**Colon metabolites in mice after abdominal X-ray irradiation versus sham (negative ion mode)**

Male C57BL/6J mice received a single 14 Gy X-ray dose to the abdomen or sham irradiation, both with saline gavage, and colon tissue was collected 3.5 days later. A dose this high kills dividing crypt cells, breaks down the epithelial barrier and disturbs the gut microbiota, the picture of radiation enteritis seen after abdominal radiotherapy. Tissue metabolites were profiled by untargeted reverse-phase LC-MS in negative ion mode.

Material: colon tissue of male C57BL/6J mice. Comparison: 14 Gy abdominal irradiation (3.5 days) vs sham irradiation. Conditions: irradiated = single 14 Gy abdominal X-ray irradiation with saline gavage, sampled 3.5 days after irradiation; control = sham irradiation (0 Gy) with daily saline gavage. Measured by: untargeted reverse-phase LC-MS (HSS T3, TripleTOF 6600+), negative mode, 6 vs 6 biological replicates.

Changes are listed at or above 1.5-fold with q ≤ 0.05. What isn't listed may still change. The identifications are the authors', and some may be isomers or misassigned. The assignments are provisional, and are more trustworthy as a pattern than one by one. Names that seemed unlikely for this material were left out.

Of 133 compounds tested, 5 were higher and 4 lower in “irradiated” than in “control”.

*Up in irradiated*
compound	fold	replicates agreeing
Genistein	18x	6/6
N-Acetylglutamic acid	5.3x	6/6
Biopterin	3x	6/6
p-Cresol sulfate	2.4x	6/6
N-Acetylalanine	2.3x	6/6

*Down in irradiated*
metabolite	fold	replicates agreeing
7-Ketodeoxycholic acid	14x	6/6
PE 18:0_18:2	3.7x	6/6
FMN	2.6x	6/6
UDP-galactose	2x	6/6

Several of the strongest shifts involve compounds shaped by gut bacteria or diet. The secondary bile acid 7-ketodeoxycholic acid falls, while p-cresol sulfate and the soy isoflavone genistein rise. Irradiated mice eat less and lose epithelium and microbes, so changes in diet-derived and microbial compounds may reflect altered intake and microbiota as much as host tissue metabolism.